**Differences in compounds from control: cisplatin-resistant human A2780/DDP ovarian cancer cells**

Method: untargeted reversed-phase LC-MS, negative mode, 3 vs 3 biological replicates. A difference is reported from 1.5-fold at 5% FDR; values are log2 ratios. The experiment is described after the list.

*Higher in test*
  Ketoleucine — +1.6, q=0.004
  N-Acetylglucosamine 1-phosphate — +1.4, q=0.001
  CDP — +1.3, q=0.05
  Phosphoserine — +1.1, q=0.04
  FMN — +0.9, q=0.001
  Deoxycytidine — +0.8, q=0.007
  PG 16:0_18:1 — +0.7, q=0.009
  Phosphoenolpyruvic acid — +0.6, q=0.002
  Aconitic acid — +0.6, q=0.004

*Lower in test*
  Cystathionine — -2.4, q=0.0006
  N-Acetylglucosamine — -2.2, q=0.0006
  2-Aminoadipic acid — -2.2, q=0.0009
  Glyceric acid — -1.9, q=0.0009
  Aspartic acid — -1.7, q=0.006
  Glu-Gly — -1.4, q=0.009
  LPC 16:0 — -1.4, q=0.007
  Folinic acid — -1.4, q=0.01
  LPE 18:0 — -1.3, q=0.004
  Deoxyguanosine — -1.1, q=0.02
  Alanine — -1.0, q=0.004
  LPE 18:2 — -1.0, q=0.01
  LPE 16:0 — -0.9, q=0.006
  Ala-Phe — -0.7, q=0.03

What differed: cisplatin (10 µM, 24 h) vs control. A2780/DDP is a cisplatin-resistant derivative of the A2780 human ovarian cancer cell line. These cells were exposed to 10 µM cisplatin for 24 h and compared with untreated cells. Cisplatin forms DNA crosslinks that trigger DNA-damage and stress responses. Resistant cells are expected to tolerate this dose at least partly.

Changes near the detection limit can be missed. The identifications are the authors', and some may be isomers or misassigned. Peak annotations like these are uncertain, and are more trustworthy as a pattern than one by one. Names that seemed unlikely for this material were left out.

Cystathionine, N-acetylglucosamine, 2-aminoadipic acid, glyceric acid and aspartic acid fall most clearly with cisplatin. Several lysophospholipids (LPC 16:0, LPE 18:0, LPE 18:2, LPE 16:0) are also lower. Ketoleucine, N-acetylglucosamine 1-phosphate and CDP rise.